## Metabolites in right-sided mucinous colon adenocarcinoma versus normal right colon tissue (human)

Right-sided mucinous adenocarcinomas of the colon were compared with normal right colon tissue from colorectal cancer patients. Both were profiled by untargeted reversed-phase LC-MS in positive mode. Mucinous adenocarcinoma is a histological subtype in which much of the tumour volume is extracellular mucin, and it is more frequent in the right colon.

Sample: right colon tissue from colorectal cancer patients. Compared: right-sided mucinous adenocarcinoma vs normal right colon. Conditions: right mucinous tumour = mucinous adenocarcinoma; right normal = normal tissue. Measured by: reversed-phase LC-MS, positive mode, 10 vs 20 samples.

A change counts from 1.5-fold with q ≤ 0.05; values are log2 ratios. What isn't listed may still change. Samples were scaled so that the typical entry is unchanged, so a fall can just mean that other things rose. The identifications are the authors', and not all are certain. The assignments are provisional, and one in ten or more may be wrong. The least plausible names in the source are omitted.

Of 64 compounds compared, 1 was higher and 3 lower in “right mucinous tumour” than in “right normal”.

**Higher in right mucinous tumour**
Molecule	Log2 ratio
N1-Acetylspermine	+2.0

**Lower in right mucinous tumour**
Compound	Log2 ratio
Histamine	-1.2
Uric acid	-1.2
4-Guanidinobutanoic acid	-1.0

The acetylated polyamine N1-acetylspermine is the strongest increase in tumour tissue. Histamine is lower, which may partly reflect fewer mucosal mast cells in tumour than in normal mucosa. Because mucinous tumours are rich in extracellular mucin, their cellular content per unit of tissue differs from that of normal mucosa.